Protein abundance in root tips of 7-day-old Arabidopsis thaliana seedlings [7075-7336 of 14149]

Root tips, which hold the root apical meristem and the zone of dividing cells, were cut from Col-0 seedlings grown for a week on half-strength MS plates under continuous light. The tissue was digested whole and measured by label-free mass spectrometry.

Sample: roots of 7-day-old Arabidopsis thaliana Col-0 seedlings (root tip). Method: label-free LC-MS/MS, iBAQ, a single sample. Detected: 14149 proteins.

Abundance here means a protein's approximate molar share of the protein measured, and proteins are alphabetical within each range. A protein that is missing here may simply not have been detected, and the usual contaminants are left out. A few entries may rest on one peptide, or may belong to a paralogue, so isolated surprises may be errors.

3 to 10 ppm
gene,accession,description
AAO3,Q7G9P4,Abscisic-aldehyde oxidase
AAP19-2,O23685,AP-1 complex subunit sigma-2
ADF6,Q9ZSK2,Actin-depolymerizing factor 6
AHL8,Q9FIR1,AT-hook motif nuclear-localized protein 8
ALB3L3,Q0WUC5,"ALBINO3-like protein 3, mitochondrial"
ALMT9,Q9LS46,Aluminum-activated malate transporter 9
ALPHA-ADR,Q8LPL6,AP-2 complex subunit alpha-1
ALS3,Q9ZUT3,Protein ALUMINUM SENSITIVE 3
AMC5,O64518,Metacaspase-5
APC4,O65418,Anaphase-promoting complex subunit 4
APC5,Q8H1U4,Anaphase-promoting complex subunit 5
APC6,B3DNN5,Anaphase-promoting complex subunit 6
ARAC10,O82481,Rac-like GTP-binding protein ARAC10
ARF7,P93022,Auxin response factor 7
AS1,O80931,Transcription factor AS1
At1g01180,AT1G01180,S-adenosyl-L-methionine-dependent methyltransferases superfamily protein
At1g02270,O81916,Uncharacterized calcium-binding protein At1g02270
At1g04830,AT1G04830,Ypt/Rab-GAP domain of gyp1p superfamily protein
At1g07650,C0LGE0,Probable LRR receptor-like serine/threonine-protein kinase At1g07650
At1g08845,AT1G08845,(thale cress) hypothetical protein
At1g10850,AT1G10850,Receptor-kinase isolog
At1g11820,O65399,"Glucan endo-1,3-beta-glucosidase 1"
At1g12930,AT1G12930,Exportin-1/Importin-beta-like domain-containing protein
At1g15730,AT1G15730,At1g15730/F7H2_7
At1g23160,AT1G23160,Auxin-responsive GH3 family protein
At1g23960,Q8RXM6,UPF0725 protein At1g23960
At1g24095,AT1G24095,T23E23.25
At1g30720,Q9SA87,Berberine bridge enzyme-like 10
At1g50630,AT1G50630,Extracellular ligand-gated ion channel protein (DUF3537)
At1g51350,AT1G51350,Uncharacterized protein
AT1G51805,AT1G51805,
At1g52310,Q9C823,C-type lectin receptor-like tyrosine-protein kinase At1g52310
At1g56420,AT1G56420,(thale cress) hypothetical protein
At1g61740,Q9SYB0,Sulfite exporter TauE/SafE family protein 2
At1g63610,AT1G63610,Uncharacterized protein
At1g66510,AT1G66510,AAR2 protein family
At1g73350,AT1G73350,Ankyrin repeat protein
At1g74320,Q8L518,Probable choline kinase 2
At1g75670,AT1G75670,DNA-directed RNA polymerase subunit
At1g77480,AT1G77480,Aspartic proteinase Asp1
At2g02880,AT2G02880,Mucin-like protein
At2g13440,AT2G13440,Glucose-inhibited division family A protein
At2g16405,AT2G16405,At2g16405
At2g16660,AT2G16660,(thale cress) hypothetical protein
At2g19270,AT2G19270,AT2G19270 protein
At2g22270,AT2G22270,Hematological/neurological-like protein
At2g25320,AT2G25320,TRAF-like family protein
At2g25730,AT2G25730,Zinc finger FYVE domain protein
At2g25760,AT2G25760,non-specific serine/threonine protein kinase
At2g25910,AT2G25910,3'-5' exonuclease domain-containing protein / K homology domain-containing protein / KH domain-containing protein
At2g26370,AT2G26370,At2g26370
At2g27260,AT2G27260,(thale cress) hypothetical protein
At2g29590,AT2G29590,Acyl-coenzyme A thioesterase 13
At2g30710,AT2G30710,Expressed protein
At2g31240,AT2G31240,Putative kinesin light chain
At2g31340,AT2G31340,Emb1381
At2g32450,Q8S8L9,Uncharacterized TPR repeat-containing protein At2g32450
At2g41200,AT2G41200,Uncharacterized protein At2g41200
At3g02510,AT3G02510,Regulator of chromosome condensation (RCC1) family protein
At3g03130,AT3G03130,LisH domain-like protein
At3g07565,AT3G07565,Myb-like domain-containing protein
At3g09570,AT3G09570,Lung seven transmembrane receptor family protein
At3g10030,AT3G10030,UMP kinase
At3g11530,AT3G11530,Vacuolar protein sorting 55 (VPS55) family protein
At3g19360,Q9LT81,Zinc finger CCCH domain-containing protein 39
At3g20650,Q9LHQ7,mRNA cap guanine-N(7) methyltransferase 1
At3g20720,AT3G20720,Amino-terminal region of chorein
At3g22560,AT3G22560,Acyl-CoA N-acyltransferases (NAT) superfamily protein
At3g22860,AT3G22860,Eukaryotic translation initiation factor 3 subunit C
At3g26360,AT3G26360,Ribosomal protein S21 family protein
At3g26700,AT3G26700,non-specific serine/threonine protein kinase
At3g46100,O82413,"Histidine--tRNA ligase, chloroplastic/mitochondrial"
At3g46270,AT3G46270,Malectin-like domain-containing protein
At3g47910,AT3G47910,USP domain-containing protein
AT3G48770,AT3G48770,
At3g49310,AT3G49310,Uncharacterized protein At3g49310
At3g49320,AT3G49320,Metal-dependent protein hydrolase
AT3G49490,AT3G49490,
At3g50400,Q9M2R9,GDSL esterase/lipase At3g50400
At3g51120,Q9SD34,Zinc finger CCCH domain-containing protein 44
At3g53630,AT3G53630,Uncharacterized protein
At3g55160,AT3G55160,(thale cress) hypothetical protein
AT3G60310,AT3G60310,
AT3G62860,AT3G62860,
At4g04320,AT4G04320,Malonyl-CoA decarboxylase family protein
At4g10470,AT4G10470,At4g10470
AT4G14350,AT4G14350,
At4g17900,AT4G17900,Uncharacterized protein AT4g17900
At4g18810,AT4G18810,NAD(P)-binding Rossmann-fold superfamily protein
At4g21010,AT4G21010,Transcription initiation factor IIE subunit beta
At4g22000,AT4G22000,(thale cress) hypothetical protein
At4g25770,AT4G25770,(thale cress) hypothetical protein
At4g26450,P0CB21,Uncharacterized protein At4g26450
At4g27745,Q9T096,Protein yippee-like At4g27745
At4g28070,AT4G28070,AFG1-like ATPase family protein
AT4G38500,AT4G38500,
At4g38550,AT4G38550,Phospholipase-like protein (PEARLI 4) family protein
At4g39955,AT4G39955,Alpha/beta-Hydrolases superfamily protein
At5g05200,Q9ASX5,"Uncharacterized aarF domain-containing protein kinase At5g05200, chloroplastic"
At5g06900,AT5G06900,CYP93D1
At5g07080,AT5G07080,HXXXD-type acyl-transferase family protein
At5g10630,AT5G10630,Uncharacterized protein At5g10630
At5g20180,AT5G20180,Ribosomal protein
At5g22840,AT5G22840,non-specific serine/threonine protein kinase
At5g24010,Q9FLW0,Probable receptor-like protein kinase At5g24010
At5g27970,AT5G27970,ARM repeat superfamily protein
At5g32450,AT5G32450,RRM domain-containing protein
AT5G37530,AT5G37530,
At5g37540,AT5G37540,Peptidase A1 domain-containing protein
At5g38910,Q9FMB0,Putative germin-like protein subfamily 1 member 9
At5g40690,AT5G40690,AT5G40690 protein
At5g42320,AT5G42320,Zn-dependent exopeptidases superfamily protein
At5g42720,AT5G42720,"Beta-1,3-glucanase-like protein"
At5g44860,AT5G44860,(thale cress) hypothetical protein
At5g48970,Q9FI73,Mitochondrial thiamine diphosphate carrier 2
AT5G50340,AT5G50340,
AT5G51350,AT5G51350,
AT5G53440,AT5G53440,
AT5G54940,AT5G54940,
At5g57500,AT5G57500,Hexosyltransferase
At5g57830,AT5G57830,(thale cress) hypothetical protein
At5g58020,AT5G58020,(thale cress) hypothetical protein
At5g62550,AT5G62550,Microtubule-associated futsch-like protein
AT5G62720,AT5G62720,
AT5G63040,AT5G63040,
At5g63670,Q94C60,Transcription elongation factor SPT4 homolog 2
At5g64970,Q9LV81,Probable mitochondrial adenine nucleotide transporter BTL3
At5g65205,AT5G65205,AT5g10050/T31P16_40
At5g66830,Q9FKZ7,Putative F-box protein At5g66830
ATG18H,Q8H1Q5,Autophagy-related protein 18h
AUG6,Q94BP7,AUGMIN subunit 6
B3GALT7,Q6NQB7,"Beta-1,3-galactosyltransferase 7"
BHLH129,Q9ZW81,Transcription factor bHLH129
BHLH13,Q9LNJ5,Transcription factor bHLH13
BIN4,Q9FLU1,DNA-binding protein BIN4
BPM4,Q9SRV1,BTB/POZ and MATH domain-containing protein 4
BRIZ1,E5KGE0,BRAP2 RING ZnF UBP domain-containing protein 1
BZIP29,Q8H1F0,bZIP transcription factor 29
CALS3,Q9LXT9,Callose synthase 3
CCR2,O80963,Serine/threonine-protein kinase-like protein CCR2
CCR4-6,Q8VYU4,Carbon catabolite repressor protein 4 homolog 6
CDC48B,Q9ZPR1,Cell division control protein 48 homolog B
CG1,Q9FWS3,Zinc finger CCCH domain-containing protein 16
CHR5,F4IV99,Protein CHROMATIN REMODELING 5
CIP111,Q9LET7,Calmodulin-interacting protein 111
CIPK10,Q9C562,CBL-interacting serine/threonine-protein kinase 10
CKL7,Q9FFH8,Casein kinase 1-like protein 7
COIL,Q8RWK8,Coilin
CPK13,Q8W4I7,Calcium-dependent protein kinase 13
CPK7,Q38873,Calcium-dependent protein kinase 7
CRSP,Q9LNU1,CO(2)-response secreted protease
CRY2,Q96524,Cryptochrome-2
CSLA9,Q9LZR3,Glucomannan 4-beta-mannosyltransferase 9
CSLC6,Q9SRT3,Probable xyloglucan glycosyltransferase 6
CST,P27450,Probable serine/threonine-protein kinase CST
CUTA,P93009,"Protein CutA, chloroplastic"
CYP734A1,O48786,Cytochrome P450 734A1
CYP81F1,O65790,Cytochrome P450 81F1
CYP87A2,AT1G12740,
DDM1,Q9XFH4,ATP-dependent DNA helicase DDM1
DDR4,F4IDY7,DDT domain-containing protein DDR4
DGK1,Q39017,Diacylglycerol kinase 1
DIR18,Q9T0H8,Dirigent protein 18
DTX36,Q9SAB0,Protein DETOXIFICATION 36
EB1B,Q9FJJ5,Microtubule-associated protein RP/EB family member 1B
EDA35,AT4G05440,
EDR1,Q9FPR3,Serine/threonine-protein kinase EDR1
EDR2,F4JSE7,Protein ENHANCED DISEASE RESISTANCE 2
ELF4,O04211,Protein EARLY FLOWERING 4
emb1974,AT3G07060,
FBA7,P22197,"Fructose-bisphosphate aldolase 7, cytosolic"
FIT,Q0V7X4,Transcription factor FER-LIKE IRON DEFICIENCY-INDUCED TRANSCRIPTION FACTOR
FLA4,Q9SNC3,Fasciclin-like arabinogalactan protein 4
FLN2,F4I0K2,"Fructokinase-like 2, chloroplastic"
FLXL3,Q9C717,Protein FLX-like 3
FPG1,O80358,Formamidopyrimidine-DNA glycosylase
GAE2,Q9LPC1,UDP-glucuronate 4-epimerase 2
GALT5,Q8RX55,Hydroxyproline O-galactosyltransferase GALT5
GLX2-1,O24495,"Hydroxyacylglutathione hydrolase 1, mitochondrial"
GSTF4,Q84TK0,Glutathione S-transferase F4
HAG1,Q9AR19,Histone acetyltransferase GCN5
HHP4,Q9SZG0,Heptahelical transmembrane protein 4
HISN5B,O23346,"Imidazoleglycerol-phosphate dehydratase 2, chloroplastic"
HMGB10,Q9LTT3,High mobility group B protein 10
HSFA5,Q94BZ5,Heat stress transcription factor A-5
HXK3,Q9LPS1,Hexokinase-3
IAMT1,Q9FLN8,Indole-3-acetate O-methyltransferase 1
IMPA9,F4KF65,Importin subunit alpha-9
INVD,F4I2X9,Probable alkaline/neutral invertase D
IQD29,A0A1P8B0B7,Protein IQ-DOMAIN 29
KIN14N,P46875,Kinesin-like protein KIN-14N
KIN7C,Q8W5R6,"Kinesin-like protein KIN-7C, mitochondrial"
LECRK41,O80939,L-type lectin-domain containing receptor kinase IV.1
LHT2,Q9LRB5,Lysine histidine transporter 2
LPR1,F4I4K5,Multicopper oxidase LPR1
LSF2,Q9SRK5,"Phosphoglucan phosphatase LSF2, chloroplastic"
MAK3,O80438,N-alpha-acetyltransferase MAK3
MAN2,Q7Y223,"Mannan endo-1,4-beta-mannosidase 2"
MBD2,Q8LA53,Methyl-CpG-binding domain-containing protein 2
MBP2C,Q9LEZ4,Protein MICROTUBULE BINDING PROTEIN 2C
MCTP5,Q9LXU2,Multiple C2 domain and transmembrane region protein 5
MED16,F4JGZ1,Mediator of RNA polymerase II transcription subunit 16
MORC1,Q84WV6,Protein MICRORCHIDIA 1
MRS2-11,Q058N4,"Magnesium transporter MRS2-11, chloroplastic"
NFD2,Q9FYL8,Protein NUCLEAR FUSION DEFECTIVE 2
NFYB2,Q9FGJ3,Nuclear transcription factor Y subunit B-2
NPC1,Q8L7Y9,Non-specific phospholipase C1
NPG1,Q8GZN1,Protein NPG1
NPQ6,AT5G43050,
NUDT9,Q8VYR2,Nudix hydrolase 9
OBE2,Q9LUB7,Protein OBERON 2
OFUT16,Q949U4,O-fucosyltransferase 16
PAT07,Q0WQK2,Probable protein S-acyltransferase 7
PAT18,Q9M115,Protein S-acyltransferase 18
PBL1,Q8H186,Probable serine/threonine-protein kinase PBL1
PBL3,O49840,Probable serine/threonine-protein kinase PBL3
PCFS4,Q0WPF2,Polyadenylation and cleavage factor homolog 4
PDF1,Q9S728,Protodermal factor 1
PGPP1,Q9LXR9,"Phosphatidylglycerophosphate phosphatase 1, chloroplastic/mitochondrial"
PHL3,Q8LAJ7,Protein PHR1-LIKE 3
PHOX1,F4IRM4,Protein PHOX1
PTAC12,F4IHY7,"Protein PLASTID TRANSCRIPTIONALLY ACTIVE 12, chloroplastic"
PTAC6,Q9XI19,"PLASTID TRANSCRIPTIONALLY ACTIVE protein 6, chloroplastic"
QQT1,Q56XY2,GPN-loop GTPase QQT1
RAD50,Q9SL02,DNA repair protein RAD50
RCCR,Q8LDU4,"Red chlorophyll catabolite reductase, chloroplastic"
RFK1,Q9ASQ6,Probable LRR receptor-like serine/threonine-protein kinase At1g29720
RFS1,Q84VX0,Probable galactinol--sucrose galactosyltransferase 1
RGLG5,Q8LB88,E3 ubiquitin-protein ligase RGLG5
RPN5B,Q8VWK0,26S proteasome non-ATPase regulatory subunit 12 homolog B
RPOT2,Q9LFV6,"DNA-directed RNA polymerase 2, chloroplastic/mitochondrial"
RUG3,Q9FJG9,"RCC1 domain-containing protein RUG3, mitochondrial"
SAP9,O49663,Zinc finger A20 and AN1 domain-containing stress-associated protein 9
SCPL15,Q9C7D2,Serine carboxypeptidase-like 15
SCPL3,Q9CAU1,Serine carboxypeptidase-like 3
SEC15A,Q9LXX6,Exocyst complex component SEC15A
SECA1,Q9SYI0,"Protein translocase subunit SECA1, chloroplastic"
SEI2,F4I340,Seipin-2
SUD1,F4JKK0,Probable E3 ubiquitin ligase SUD1
SWI3A,Q8W475,SWI/SNF complex subunit SWI3A
TBL33,F4IH21,Protein trichome birefringence-like 33
TBL40,Q67XC4,Protein trichome birefringence-like 40
TGA6,Q39140,Transcription factor TGA6
TGA9,Q93XM6,Transcription factor TGA9
TIC,Q94KE2,Protein TIME FOR COFFEE
TIO,Q2QAV0,Serine/threonine-protein kinase TIO
TOC90,Q6S5G3,"Translocase of chloroplast 90, chloroplastic"
TOL4,Q6NQK0,TOM1-like protein 4
TOP6B,Q9C5V6,DNA topoisomerase 6 subunit B
TOUSLED,Q39238,Serine/threonine-protein kinase TOUSLED
TPR16,AT5G12430,
TPS8,Q0WUI9,"Probable alpha,alpha-trehalose-phosphate synthase [UDP-forming] 8"
TRO,Q9C8J7,Protein TRAUCO
UPL4,Q9LYZ7,E3 ubiquitin-protein ligase UPL4
VIII-1,Q9LHE9,Myosin-1
VP22-1,Q5M759,Vacuolar protein sorting-associated protein 22 homolog 1
VPS15,Q9M0E5,Serine/threonine-protein kinase VPS15
VTL1,Q9LPU9,Vacuolar iron transporter homolog 1
WRKY6,Q9C519,WRKY transcription factor 6
XI-F,F4IRU3,Myosin-12
XLG3,Q9C516,Extra-large guanine nucleotide-binding protein 3
XTH21,Q9ZV40,Probable xyloglucan endotransglucosylase/hydrolase protein 21